## Small molecules in cow manure and straw compost during the thermophilic phase (positive-ion LC-MS)

Cow manure and straw were composted together, and the material was sampled on day 7, during the hot thermophilic phase. Piles with and without an inoculated consortium of ammonia-oxidizing bacteria, which oxidize ammonia to nitrite, are combined here. Methanol extracts were profiled by untargeted UHPLC-MS/MS in positive ion mode.

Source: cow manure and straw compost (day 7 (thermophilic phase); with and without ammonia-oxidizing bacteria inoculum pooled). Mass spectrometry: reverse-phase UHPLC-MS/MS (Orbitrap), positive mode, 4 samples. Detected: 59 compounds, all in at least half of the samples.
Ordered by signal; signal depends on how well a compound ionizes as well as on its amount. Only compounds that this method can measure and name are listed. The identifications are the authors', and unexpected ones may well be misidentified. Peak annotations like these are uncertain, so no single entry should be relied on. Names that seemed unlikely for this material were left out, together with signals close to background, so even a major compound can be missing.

| Rank | Compound |
| --- | --- |
| 1 | Nicotinic acid |
| 2 | Pipecolic acid |
| 3 | Phenylalanine |
| 4 | Proline |
| 5 | N-Acetylvaline |
| 6 | N-Acetylleucine |
| 7 | Tryptophan |
| 8 | Leu-Pro |
| 9 | Maltose |
| 10 | Choline |
| 11 | Ala-Ala |
| 12 | N6-Acetyllysine |
| 13 | Inositol |
| 14 | Pyridoxine |
| 15 | Pyroglutamic acid |
| 16 | Adenine |
| 17 | Asparagine |
| 18 | Lysine |
| 19 | Carnitine |
| 20 | Cyclo(Pro-Tyr) |
| 21 | Methionine |
| 22 | Phenethylamine |
| 23 | Val-Pro |
| 24 | Urocanic acid |
| 25 | 4-Hydroxycinnamic acid |
| 26 | Creatine |
| 27 | N-Acetylornithine |
| 28 | Glutamic acid |
| 29 | Citrulline |
| 30 | Tyrosine |
| 31 | Deoxyadenosine |
| 32 | Ala-Pro |
| 33 | Arginine |
| 34 | N-Acetylglutamic acid |
| 35 | Muramic acid |
| 36 | Leu-Ala |
| 37 | Saccharopine |
| 38 | N-Acetylarginine |
| 39 | N-Acetylaspartic acid |
| 40 | Indole-3-acetic acid |
| 41 | Isocitric acid |
| 42 | Gluconic acid |
| 43 | Stercobilin |
| 44 | Gly-Pro |
| 45 | Gly-Leu |
| 46 | Ala-Lys |
| 47 | Quinic acid |
| 48 | 4-Hydroxybenzoic acid |
| 49 | Val-Phe |
| 50 | Thiamine |
| 51 | cis-Aconitic acid |
| 52 | Serine |
| 53 | Thr-Leu |
| 54 | Spermidine |
| 55 | N6,N6,N6-Trimethyllysine |
| 56 | Xanthine |
| 57 | Ala-Ile |
| 58 | cAMP |
| 59 | Guanidoacetic acid |

Free amino acids and many small dipeptides, such as Leu-Pro and Ala-Ala, are prominent, consistent with active protein breakdown during composting. Muramic acid, a component of bacterial cell walls, is detected, as is the faecal pigment stercobilin.